**Polar metabolites and lipids in engineered starch-producing Yarrowia lipolytica cells (negative-mode HILIC)**

Yarrowia lipolytica is an oleaginous yeast that normally stores carbon as lipid. Here it was engineered into a starch producer by adding starch biosynthesis, rewiring gluconeogenesis so that acetate carbon can be turned into sugar, and altering cell morphology. Cell pellets from three engineered strains grown in shake flasks for 36 hours were extracted and profiled by liquid chromatography–mass spectrometry, and the strains are pooled here to describe what the cells contain.

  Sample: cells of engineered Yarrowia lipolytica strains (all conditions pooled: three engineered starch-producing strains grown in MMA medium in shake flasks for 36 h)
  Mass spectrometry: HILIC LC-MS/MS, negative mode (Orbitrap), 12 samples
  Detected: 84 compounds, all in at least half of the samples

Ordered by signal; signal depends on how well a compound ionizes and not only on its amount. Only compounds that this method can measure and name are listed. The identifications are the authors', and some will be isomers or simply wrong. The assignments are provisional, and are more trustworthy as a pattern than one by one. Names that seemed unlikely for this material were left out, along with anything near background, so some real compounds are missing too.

| Rank | Molecule | Found in |
| --- | --- | --- |
| 1 | Mannitol | 12/12 |
| 2 | Palmitic acid | 12/12 |
| 3 | Palmitoleic acid | 12/12 |
| 4 | Uridine | 12/12 |
| 5 | Arabitol | 12/12 |
| 6 | 3-Methyl-2-oxobutanoic acid | 12/12 |
| 7 | Pyruvic acid | 12/12 |
| 8 | Glycerophosphoethanolamine | 12/12 |
| 9 | PG 16:0_18:1 | 12/12 |
| 10 | Adenine | 12/12 |
| 11 | Glutamic acid | 12/12 |
| 12 | Malic acid | 12/12 |
| 13 | PG 16:0_18:2 | 12/12 |
| 14 | Xanthine | 12/12 |
| 15 | LPE 18:1 | 12/12 |
| 16 | AMP | 12/12 |
| 17 | Adenosine | 12/12 |
| 18 | PI 18:1_18:1 | 12/12 |
| 19 | Valine | 12/12 |
| 20 | Myristic acid | 12/12 |
| 21 | Leucine | 12/12 |
| 22 | UMP | 12/12 |
| 23 | PA 16:0_18:1 | 12/12 |
| 24 | PE 16:0_16:1 | 12/12 |
| 25 | Fumaric acid | 12/12 |
| 26 | Pantothenic acid | 12/12 |
| 27 | PA 18:1_18:1 | 12/12 |
| 28 | PE 16:1_16:1 | 12/12 |
| 29 | 2-Oxobutanoic acid | 12/12 |
| 30 | Glucose | 12/12 |
| 31 | myo-Inositol | 12/12 |
| 32 | Pyrophosphate | 12/12 |
| 33 | PG 18:2_18:2 | 12/12 |
| 34 | Hypoxanthine | 12/12 |
| 35 | Serine | 12/12 |
| 36 | Glucose 6-phosphate | 12/12 |
| 37 | Fructose | 12/12 |
| 38 | 3-Phosphoglyceric acid | 12/12 |
| 39 | PE 16:0_18:2 | 12/12 |
| 40 | Glyceric acid | 12/12 |
| 41 | Pyroglutamic acid | 12/12 |
| 42 | CMP | 12/12 |
| 43 | N-Acetylglucosamine 6-phosphate | 12/12 |
| 44 | Nicotinic acid | 12/12 |
| 45 | Ribulose 5-phosphate | 12/12 |
| 46 | Pantetheine | 12/12 |
| 47 | Pseudouridine | 12/12 |
| 48 | Homoserine | 12/12 |
| 49 | UTP | 12/12 |
| 50 | PI 16:0_18:1 | 12/12 |
| 51 | Saccharopine | 12/12 |
| 52 | Pyridoxal | 12/12 |
| 53 | 3-Dehydroshikimic acid | 9/12 |
| 54 | Glycerophosphocholine | 12/12 |
| 55 | S-Adenosylhomocysteine | 12/12 |
| 56 | 6-Phosphogluconic acid | 12/12 |
| 57 | Tyrosine | 10/12 |
| 58 | Glycine | 12/12 |
| 59 | Fructose 1,6-bisphosphate | 12/12 |
| 60 | LPA 18:1 | 12/12 |
| 61 | Allantoin | 12/12 |
| 62 | Ala-Gly | 12/12 |
| 63 | UDP-glucose | 12/12 |
| 64 | Shikimic acid | 12/12 |
| 65 | PS 18:1_18:1 | 12/12 |
| 66 | Arginine | 12/12 |
| 67 | Coenzyme Q9 | 12/12 |
| 68 | Lysine | 12/12 |
| 69 | cis-Aconitic acid | 12/12 |
| 70 | Ala-Thr | 12/12 |
| 71 | Guanosine | 12/12 |
| 72 | IMP | 12/12 |
| 73 | Inosine | 12/12 |
| 74 | Xanthosine | 12/12 |
| 75 | Phosphoethanolamine | 12/12 |
| 76 | FMN | 12/12 |
| 77 | 2-Aminoadipic acid | 12/12 |
| 78 | N2-Acetylornithine | 12/12 |
| 79 | Phosphoserine | 12/12 |
| 80 | Nicotinic acid mononucleotide | 12/12 |
| 81 | LPA 16:0 | 12/12 |
| 82 | Glutathione disulfide | 11/12 |
| 83 | CDP-ethanolamine | 12/12 |
| 84 | ADP-ribose | 11/12 |

The polyols mannitol and arabitol, which Yarrowia is known to make, are among the strongest signals, alongside free palmitic and palmitoleic acids typical of an oleaginous yeast. Coenzyme Q9, the ubiquinone form used by this yeast, and saccharopine and 2-aminoadipic acid from the fungal lysine pathway are also detected. Negative-mode ionization favours acids, phosphates and anionic lipids such as phosphatidylglycerols, so signal strength reflects how easily each compound ionizes as well as how much is present.